# Metabolites of leaves and fine roots of hoary plantain (Plantago media) from a biodiversity experiment

Hoary plantain (Plantago media) is a grassland rosette herb related to ribwort plantain. Leaves and washed fine roots were harvested at peak biomass in the Jena Experiment, where plots are sown with different numbers of plant species, and material from across that range is pooled. Untargeted reversed-phase LC-MS in positive mode was used, and compound identities are putative annotations from fragmentation spectra.

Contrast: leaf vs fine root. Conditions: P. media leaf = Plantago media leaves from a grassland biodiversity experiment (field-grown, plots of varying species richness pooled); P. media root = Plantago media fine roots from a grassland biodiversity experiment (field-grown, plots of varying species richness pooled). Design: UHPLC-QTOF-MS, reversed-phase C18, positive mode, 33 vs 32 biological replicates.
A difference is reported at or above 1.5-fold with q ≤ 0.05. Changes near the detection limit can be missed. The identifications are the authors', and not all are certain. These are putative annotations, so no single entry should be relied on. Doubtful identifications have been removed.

Of 55 compounds tested, 5 were higher and 2 lower in “P. media leaf” than in “P. media root”.

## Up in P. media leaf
Chrysoeriol: 18-fold, 33/33 agree, q=2e-10; Gallic acid: 4.2-fold, 33/33 agree, q=5e-24; Adenine: 2.3-fold, 32/33 agree, q=7e-08; LPC 16:0: 2.1-fold, 33/33 agree, q=4e-16; 13-HOTrE: 1.5-fold, 31/33 agree, q=5e-05.

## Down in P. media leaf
Pantothenic acid: 5.1-fold, 33/33 agree, q=1e-18; MGMG 18:2: 4.3-fold, 23/23 agree, q=1e-17.

In the leaves, chrysoeriol stands out at about 18-fold, and gallic acid and the linolenic acid oxylipin 13-HOTrE are also higher. Fine roots contain more pantothenic acid and MGMG 18:2, each about 4- to 5-fold.